## Small molecules in serum-free DMEM conditioned by Staphylococcus epidermidis (LC-MS, negative mode)

Staphylococcus epidermidis, a common skin commensal, was grown to mid-log phase, washed, and incubated in serum-free DMEM for 48 hours at 37 °C. The filtered, cell-free medium served as a candidate microbial product for bladder cancer immunotherapy. Small molecules were measured by reverse-phase LC-MS in negative ion mode.

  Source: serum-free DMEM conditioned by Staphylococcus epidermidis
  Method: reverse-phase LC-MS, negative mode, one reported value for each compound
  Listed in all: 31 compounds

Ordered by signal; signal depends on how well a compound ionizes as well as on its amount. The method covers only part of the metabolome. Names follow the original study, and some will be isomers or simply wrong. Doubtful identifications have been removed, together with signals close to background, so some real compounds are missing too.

rank	molecule
1	Pyroglutamic acid
2	Succinic acid
3	2-Oxoglutaric acid
4	Pantothenic acid
5	Phenyllactic acid
6	4-Hydroxyphenyllactic acid
7	Glutamic acid
8	Folic acid
9	Citric acid
10	Citramalic acid
11	Malic acid
12	N-Acetylornithine
13	Pyridoxine
14	Gluconic acid
15	Glutamine
16	cis-Aconitic acid
17	N-Acetylglutamic acid
18	Ketoleucine
19	2-Isopropylmalic acid
20	Indolelactic acid
21	Tryptophan
22	Phenylalanine
23	Leucine
24	Carbamoylaspartic acid
25	Aspartic acid
26	2-Hydroxybutyric acid
27	cAMP
28	Nicotinic acid
29	Anthranilic acid
30	Uracil
31	Glucose 6-phosphate

Several citric acid cycle intermediates were detected: succinic, 2-oxoglutaric, citric, cis-aconitic and malic acids. This is consistent with organic acids excreted by the bacteria into the medium. 2-Isopropylmalic acid, an intermediate of leucine synthesis, and aromatic lactic acids also appear alongside the vitamins and amino acids of DMEM.